**LTB4**

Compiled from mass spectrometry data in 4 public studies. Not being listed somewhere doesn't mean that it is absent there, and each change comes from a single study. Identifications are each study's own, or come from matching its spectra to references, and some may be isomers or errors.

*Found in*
• blood serum (Homo sapiens) | 1 study
• EO771 cells (Mus musculus) | 1 study
• colon (Mus musculus) | 1 study
• bronchoalveolar lavage fluid (Mus musculus) | 1 study
• bronchoalveolar lavage fluid (Mus musculus with Influenza A virus) | 1 study

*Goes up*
• influenza PR8 infection (day 6) vs PBS mock [bronchoalveolar lavage fluid of C57BL/6 mice]: 1.7-fold (n=5)

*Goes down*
• influenza X31 infection (day 3) vs mock [bronchoalveolar lavage fluid of C57BL/6 mice]: 7.9-fold (n=10)
• influenza X31 infection (day 7) vs mock [bronchoalveolar lavage fluid of C57BL/6 mice]: 8.7-fold (n=10)
• influenza PR8 infection, 200 PFU (day 3) vs mock [bronchoalveolar lavage fluid of C57BL/6 mice]: 4.4-fold (n=10)
• influenza PR8 infection, 200 PFU (day 7) vs mock [bronchoalveolar lavage fluid of C57BL/6 mice]: 10-fold (n=10)
• influenza PR8 infection, 200 PFU (day 11) vs mock [bronchoalveolar lavage fluid of C57BL/6 mice]: 16-fold (n=10)
• influenza X31 day 7 vs mock (PBS, day 13) [bronchoalveolar lavage fluid of C57BL/6 mice]: 5.2-fold (n=4)
• influenza PR8 day 9 vs mock (PBS, day 13) [bronchoalveolar lavage fluid of C57BL/6 mice]: 3.8-fold (n=4)
• influenza PR8 day 13 vs mock (PBS), both at day 13 [bronchoalveolar lavage fluid of C57BL/6 mice]: 4.5-fold (n=4)